Metabolites detected in maize rhizosphere soil from a vanadium pot experiment (negative-mode LC-MS)

Maize was grown in greenhouse pots in uncontaminated soil, in soil spiked with pentavalent vanadium, and in vanadium-spiked soil inoculated with a bacterial strain, ST-1. ST-1 is reported to ease vanadium stress on the plant. Soil clinging to the roots was extracted with methanol–water and profiled by untargeted reverse-phase LC-MS in negative ion mode. The list gives the compounds identified across all three conditions together.

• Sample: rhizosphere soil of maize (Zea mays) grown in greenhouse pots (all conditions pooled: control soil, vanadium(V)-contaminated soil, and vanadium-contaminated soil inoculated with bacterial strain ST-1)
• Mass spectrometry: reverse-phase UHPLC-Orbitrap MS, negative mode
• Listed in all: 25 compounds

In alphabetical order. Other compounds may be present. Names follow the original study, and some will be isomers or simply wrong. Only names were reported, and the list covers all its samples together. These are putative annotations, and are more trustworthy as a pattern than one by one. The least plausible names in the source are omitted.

• 3-Hydroxydodecanoic acid
• 4-Hydroxyphenylacetic acid
• Azelaic acid
• Citric acid
• Ferulic acid
• Fructose
• Glu-Leu
• Glu-Val
• Gly-Leu
• Guanosine
• Ile-Val
• LPC 16:0
• LPC 18:1
• LPC 18:2
• LPE 16:1
• LPE 18:1
• LPE 18:2
• Malic acid
• N-Feruloyltyramine
• Pantothenic acid
• Sinapic acid
• Syringic acid
• Thymidine
• Uridine
• Xanthosine

Several of the names are plant-derived phenolics, such as ferulic, sinapic and syringic acids and the hydroxycinnamic amide N-feruloyltyramine, which are typical of root exudates and lignin breakdown. Alongside them are organic acids (citric, malic, azelaic), lysophospholipids, dipeptides and nucleosides, which could come from roots or soil microbes. Identifications from untargeted matching in a complex soil matrix are tentative.